**Primary metabolites identified by GC-MS in Arabidopsis thaliana Landsberg erecta suspension cells**

Cultured Arabidopsis thaliana cells were exposed to sodium bicarbonate, or to sodium nitrate as a control, at 1 to 10 mM. Exposure lasted up to two hours, in the light or in the dark, in buffered medium containing 3% sucrose. Extracts were derivatized with methoxyamine and trimethylsilyl reagents, then analysed by gas chromatography-mass spectrometry. Compounds were identified against spectral libraries. This page lists the compounds reported across all samples together.

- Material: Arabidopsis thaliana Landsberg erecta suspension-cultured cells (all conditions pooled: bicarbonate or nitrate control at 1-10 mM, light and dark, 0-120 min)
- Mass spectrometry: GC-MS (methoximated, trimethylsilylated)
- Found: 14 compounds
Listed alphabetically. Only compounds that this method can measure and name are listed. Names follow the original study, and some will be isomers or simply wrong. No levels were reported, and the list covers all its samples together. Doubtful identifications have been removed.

- Alanine
- beta-Alanine
- Ethanolamine
- Fructose
- GABA
- Galactose
- Glucose
- Glycolic acid
- Lactic acid
- Myristic acid
- Palmitic acid
- Phosphate
- Stearic acid
- Valine

The names cover small amino acids (alanine, beta-alanine, valine, GABA), sugars, organic acids and saturated fatty acids. Glucose and fructose may partly reflect uptake and hydrolysis of the sucrose supplied in the medium.